**CL 72:4**

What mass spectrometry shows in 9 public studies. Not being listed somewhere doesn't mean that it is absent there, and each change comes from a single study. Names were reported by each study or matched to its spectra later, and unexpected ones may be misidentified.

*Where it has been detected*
BmN cells (Bombyx mori); 1 study
CHO-K1 GS cells (Cricetulus griseus); 1 study
CHO-K1 cells (Cricetulus griseus); 1 study
CHO-S cells (Cricetulus griseus); 1 study
CHO DG44 cells (Cricetulus griseus); 1 study
CHO-DXB11 cells (Cricetulus griseus); 1 study
colorectal tumor (Homo sapiens); 1 study
skin fibroblasts (Homo sapiens); 1 study
esophageal squamous cell carcinoma cells (Homo sapiens); 1 study
liver (Mus musculus); 1 study
C2C12 cells (Mus musculus); 1 study
inner ear (Mus musculus); 1 study
brown adipose tissue (Mus musculus); 1 study
RAW264.7 cells (Mus musculus); 1 study